Title: Isoallolithocholic acid

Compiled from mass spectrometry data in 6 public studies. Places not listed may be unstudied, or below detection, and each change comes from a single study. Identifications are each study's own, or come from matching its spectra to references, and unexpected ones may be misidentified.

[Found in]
meconium (Homo sapiens)	1 study
feces (Homo sapiens)	1 study
hepatocellular carcinoma (Mus musculus)	1 study
colon contents (Mus musculus)	1 study
feces (Mus musculus)	1 study
feces (Rattus norvegicus)	1 study